Title: Metabolite changes in human Hep-G2 cells after menadione by reversed-phase LC-MS

Hep-G2 hepatoblastoma cells were exposed for 2 h to menadione (vitamin K3) at a subtoxic concentration, or to DMSO vehicle. Menadione redox cycles and produces superoxide, which consumes NADPH and glutathione; the oxidative pentose phosphate pathway is a main source of NADPH. Metabolites were measured by negative-mode reversed-phase LC-MS.

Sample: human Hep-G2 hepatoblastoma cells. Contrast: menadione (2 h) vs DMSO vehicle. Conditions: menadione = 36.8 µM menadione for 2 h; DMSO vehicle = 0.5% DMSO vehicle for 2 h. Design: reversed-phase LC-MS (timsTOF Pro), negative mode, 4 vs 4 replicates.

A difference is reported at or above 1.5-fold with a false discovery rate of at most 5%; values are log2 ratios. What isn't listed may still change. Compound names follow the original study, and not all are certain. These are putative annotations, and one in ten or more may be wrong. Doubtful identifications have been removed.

Of 35 compounds compared, 3 were higher and 14 lower in “menadione” than in “DMSO vehicle”.

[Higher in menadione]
Sedoheptulose 7-phosphate: +3.1, 4/4 agree, q=5e-09; Ribulose 5-phosphate: +1.3, 4/4 agree, q=1e-05; gamma-Glu-Leu: +0.7, 4/4 agree, q=0.0008.

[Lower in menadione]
UDP-galactose: -3.1, 4/4 agree, q=7e-10; Adenylosuccinic acid: -2.3, 4/4 agree, q=2e-07; AMP: -1.6, 4/4 agree, q=1e-06; UMP: -1.5, 4/4 agree, q=5e-07; NAD+: -1.4, 4/4 agree, q=7e-07; UDP-glucuronic acid: -1.4, 4/4 agree, q=2e-07; UDP-N-acetylglucosamine: -1.2, 4/4 agree, q=8e-06; Glutathione disulfide: -1.1, 4/4 agree, q=5e-06; FA 20:1: -0.8, 4/4 agree, q=0.0007; Cysteine-glutathione disulfide: -0.8, 4/4 agree, q=0.003; LPS 18:1: -0.8, 4/4 agree, q=0.002; dTMP: -0.8, 4/4 agree, q=0.0007; LPE 14:0: -0.7, 4/4 agree, q=0.006; gamma-Glu-Glu: -0.6, 4/4 agree, q=0.01.

Sedoheptulose 7-phosphate (8.7-fold) and ribulose 5-phosphate (2.5-fold) rise, consistent with increased flux through the pentose phosphate pathway. NAD+, AMP, adenylosuccinate and several UDP-sugars fall, with UDP-galactose down most.